== PE O-40:8 ==

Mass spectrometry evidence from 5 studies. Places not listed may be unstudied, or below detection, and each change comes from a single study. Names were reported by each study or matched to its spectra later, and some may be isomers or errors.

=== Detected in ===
esophageal squamous cell carcinoma cells (Homo sapiens) | 1 study
blood serum (Homo sapiens) | 1 study
inner ear (Mus musculus) | 1 study
brown adipose tissue (Mus musculus) | 1 study
kidney (Mus musculus) | 1 study